## Small molecules in serum-free DMEM conditioned by Staphylococcus saprophyticus (LC-MS, negative mode)

Staphylococcus saprophyticus, a frequent cause of urinary tract infection, was grown to mid-log phase, washed, and held in serum-free DMEM for 48 hours at 37 °C. The bacteria were removed and the filtered medium was stored as a microbial product for immunotherapy testing. Its small molecules were profiled by negative-mode reverse-phase LC-MS.

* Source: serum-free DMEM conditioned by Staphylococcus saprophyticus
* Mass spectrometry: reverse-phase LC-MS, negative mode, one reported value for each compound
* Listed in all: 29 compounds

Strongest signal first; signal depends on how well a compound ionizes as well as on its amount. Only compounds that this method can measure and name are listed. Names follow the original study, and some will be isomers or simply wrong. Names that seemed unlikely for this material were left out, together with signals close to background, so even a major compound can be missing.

| rank | metabolite |
| --- | --- |
| 1 | Succinic acid |
| 2 | Pyroglutamic acid |
| 3 | 2-Hydroxyisocaproic acid |
| 4 | Phenyllactic acid |
| 5 | Pantothenic acid |
| 6 | 4-Hydroxyphenyllactic acid |
| 7 | 2-Hydroxybutyric acid |
| 8 | Malic acid |
| 9 | Folic acid |
| 10 | Pyridoxine |
| 11 | Citramalic acid |
| 12 | Carbamoylaspartic acid |
| 13 | Aspartic acid |
| 14 | Indolelactic acid |
| 15 | Phenylalanine |
| 16 | Glutamine |
| 17 | Ketoleucine |
| 18 | Glutamic acid |
| 19 | Arginine |
| 20 | Uracil |
| 21 | Tryptophan |
| 22 | N-Acetylglutamic acid |
| 23 | Leucine |
| 24 | Nicotinic acid |
| 25 | Xanthine |
| 26 | 2-Isopropylmalic acid |
| 27 | cis-Aconitic acid |
| 28 | Glucose 6-phosphate |
| 29 | cAMP |

Succinic acid leads the list, followed by pyroglutamic and 2-hydroxyisocaproic acids. 2-Hydroxybutyric, phenyllactic and 4-hydroxyphenyllactic acids also appear. Vitamins such as pantothenic acid, folic acid and pyridoxine derive from the DMEM.